## Tetramethylpyrazine

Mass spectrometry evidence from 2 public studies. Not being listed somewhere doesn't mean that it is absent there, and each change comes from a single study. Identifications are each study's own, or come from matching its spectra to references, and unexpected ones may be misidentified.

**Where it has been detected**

- stinky tofu brine (microbial community with Glycine max) | 1 study

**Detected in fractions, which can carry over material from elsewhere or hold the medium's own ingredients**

- cultured cells, culture medium (Bacillus subtilis) | 1 study

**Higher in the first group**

- 30 days vs 0 days of fermentation — Changsha stinky tofu fermentation brine — 2.6x (n=6)
- 45 days vs 0 days of fermentation — Changsha stinky tofu fermentation brine — 1.9x (n=6)
- 60 days vs 0 days of fermentation — Changsha stinky tofu fermentation brine — 2.6x (n=6)